Serum metabolites of Holstein heifers under summer heat stress versus spring conditions (negative-mode LC-MS)

Serum was taken from Holstein heifers about 16.5 months old on a Chinese dairy farm in two periods. One was spring, in April, with a mean temperature-humidity index near 51. The other was summer heat stress, in August, with an index near 81 after more than three weeks of hot conditions. Diet and housing were kept the same, and the serum extracts were profiled by untargeted reverse-phase liquid chromatography-mass spectrometry in negative ion mode.

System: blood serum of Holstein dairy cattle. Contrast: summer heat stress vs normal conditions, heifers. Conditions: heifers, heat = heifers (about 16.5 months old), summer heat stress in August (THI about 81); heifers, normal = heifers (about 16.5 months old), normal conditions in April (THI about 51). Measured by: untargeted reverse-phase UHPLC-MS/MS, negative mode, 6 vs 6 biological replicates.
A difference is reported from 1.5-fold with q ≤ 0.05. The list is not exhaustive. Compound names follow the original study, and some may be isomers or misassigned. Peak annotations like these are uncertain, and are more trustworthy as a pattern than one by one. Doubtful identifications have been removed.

Of 91 compounds tested, 1 was higher and 3 lower in “heifers, heat” than in “heifers, normal”.

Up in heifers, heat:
Caprylic acid: 4×.

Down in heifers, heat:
Arginine: 2.1×; Equol: 1.9×; Taurine: 1.8×.

Few metabolites pass a strict test for a difference between the two periods. Caprylic acid, a medium-chain fatty acid, is higher in summer, while arginine, taurine and equol are lower. Equol is made by gut and rumen microbes from plant isoflavones, and the two groups were sampled in different months, so seasonal differences in forage or other conditions besides temperature may contribute.